# Polar metabolites detected in mouse liver by negative-mode HILIC LC-MS

The right liver lobe of control mice from a study of the anaesthetic etomidate was extracted with cold methanol, acetonitrile and water, then profiled by untargeted HILIC LC-MS in negative ion mode. Etomidate is an imidazole-based intravenous anaesthetic that enhances GABA-A receptor signalling and also inhibits adrenal steroid synthesis. The control animals received no etomidate.

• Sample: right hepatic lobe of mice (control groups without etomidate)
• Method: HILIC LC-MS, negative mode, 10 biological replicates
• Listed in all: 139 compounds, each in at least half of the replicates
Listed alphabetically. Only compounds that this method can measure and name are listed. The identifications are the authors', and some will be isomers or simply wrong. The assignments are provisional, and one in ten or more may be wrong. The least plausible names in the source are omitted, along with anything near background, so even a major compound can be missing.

• 1,5-Anhydroglucitol
• 1-Methylinosine
• 13-HODE
• 2-Aminoadipic acid
• 2-Aminobutyric acid
• 2-Deoxyribose 5-phosphate
• 2-Hydroxy-3-methylbutyric acid
• 2-Hydroxybutyric acid
• 2-Hydroxyglutaric acid
• 2-Methylcitric acid
• 2-Oxoadipic acid
• 2-Oxoglutaric acid
• 3-Aminoisobutyric acid
• 3-Hydroxybutyric acid
• 3-Hydroxyisovaleric acid
• 3-Methyl-2-oxovaleric acid
• 4-Acetamidobutanoic acid
• 5-Aminopentanoic acid
• 7-Ketodeoxycholic acid
• 9-OxoODE
• Adenine
• Adenylosuccinic acid
• Ala-Ala
• Ala-Glu
• Ala-Ile
• Ala-Phe
• Ala-Val
• Allantoin
• Arachidonic acid
• Asp-Ala
• Benzoic acid
• Capric acid
• Caproic acid
• Caprylic acid
• Capryloylglycine
• Cholesterol sulfate
• Citric acid
• Citrulline
• Dehydroascorbic acid
• Deoxycholic acid
• Deoxyguanosine
• Deoxyinosine
• Dephospho-CoA
• Dihydroxyacetone phosphate
• EPA
• FA 20:1
• FA 20:2
• FA 22:4
• FA 22:6
• FAD
• Fructose
• gamma-Glu-Gln
• gamma-Glu-Glu
• GDP-mannose
• Glucose 6-phosphate
• Glucuronic acid
• Glutamic acid
• Glutaric acid
• Glutathione disulfide
• Glyceric acid
• Glycerol 3-phosphate
• Glycocholic acid
• Glycolic acid
• Gulonolactone
• Heptadecanoic acid
• Hippuric acid
• Hydrocinnamic acid
• Hypoxanthine
• Indoxyl sulfate
• Isoleucine
• Lactic acid
• Lauric acid
• Leu-Ile
• LPA 16:0
• LPA 18:1
• LPE 20:4
• LPE P-18:0
• Malic acid
• Malonic acid
• myo-Inositol
• Myristic acid
• N-Acetylaspartic acid
• N-Acetylglucosamine
• N-Acetylglucosamine 6-phosphate
• N-Acetylglutamic acid
• N-Acetylglutamine
• N-Acetylneuraminic acid
• N-Glycolylneuraminic acid
• N1-Methyl-2-pyridone-5-carboxamide
• N2-Acetylornithine
• N6-Acetyllysine
• NAD+
• NADP+
• Nicotinamide
• Orotic acid
• p-Cresol sulfate
• Palmitic acid
• Palmitoleic acid
• Pantetheine
• Pantothenic acid
• PE 16:0_16:1
• PE 16:0_18:2
• PE 16:0_20:4
• PE 18:0_20:4
• PE P-16:0/22:6
• Pentadecanoic acid
• PG 16:0_18:2
• Phenol sulfate
• Phenylacetylglycine
• Phenyllactic acid
• Phenylpropionylglycine
• Phosphate
• PI 16:0_18:1
• PI 16:0_20:3
• PI 18:0_20:4
• PS 16:0_20:4
• PS 18:0_20:4
• Pyridoxal
• Pyroglutamic acid
• Pyrophosphate
• Pyruvic acid
• Ribose
• Saccharopine
• Serine
• SM 32:1;O2
• Stearic acid
• Taurine
• Tauro-beta-muricholic acid
• Taurocholic acid
• Tauroursodeoxycholic acid
• Threonic acid
• Tiglylglycine
• UDP
• UDP-glucose
• UDP-glucuronic acid
• Uracil
• Uridine
• Valine
• Xanthine

The list holds characteristic hepatic features: conjugated bile acids, including tauro-beta-muricholic acid (a major bile acid in mice), taurocholic and glycocholic acid, together with the glucuronidation donor UDP-glucuronic acid and urea-cycle citrulline. Sulfated microbial phenolics such as p-cresol sulfate, indoxyl sulfate and phenol sulfate are also present, reflecting gut-derived compounds that reach the liver via the portal circulation.